Metabolites detected in the placenta of ripe yellow pepper (Capsicum annuum) fruit by negative-ion LC-MS

The placenta is the spongy inner tissue of the pepper fruit that bears the seeds. In pungent peppers it is where capsaicinoids, the compounds behind chili heat, are made. Placenta was dissected from fully yellow ripe fruits, extracted in methanol, acetonitrile and water, and profiled by untargeted reverse-phase UPLC-QTOF mass spectrometry in negative ion mode.

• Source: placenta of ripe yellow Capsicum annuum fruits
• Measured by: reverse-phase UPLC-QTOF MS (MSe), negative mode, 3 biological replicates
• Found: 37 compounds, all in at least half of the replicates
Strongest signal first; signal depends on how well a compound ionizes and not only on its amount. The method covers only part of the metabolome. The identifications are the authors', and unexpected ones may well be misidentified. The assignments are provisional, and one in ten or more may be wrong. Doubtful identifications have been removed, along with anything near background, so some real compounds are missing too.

• Quinic acid
• Isocitric acid
• Tryptophan
• LPE 16:0
• 9,12,13-TriHOME
• Glutathione disulfide
• 9-HODE
• LPG 16:0
• Ribose
• Abscisic acid glucose ester
• Malic acid
• Palmitic acid
• LPC 18:2
• Capsaicin
• 12,13-DiHOME
• LPC 18:0
• Threonine
• GMP
• Traumatic acid
• Mannose 6-phosphate
• UMP
• Ferulic acid
• Tyrosine
• Ala-Glu
• Stearic acid
• Phe-Tyr
• UDP-galactose
• Glutathione
• Glyceric acid
• Guanosine
• Adenine
• Abscisic acid
• IMP
• Leu-Phe
• Protocatechuic acid
• Leu-Gln
• Jasmonic acid

Quinic acid and isocitric acid give the strongest signals, and tryptophan ranks unusually high. Capsaicin gives a stronger signal here than in the pericarp or seeds, in line with the placenta as its site of synthesis.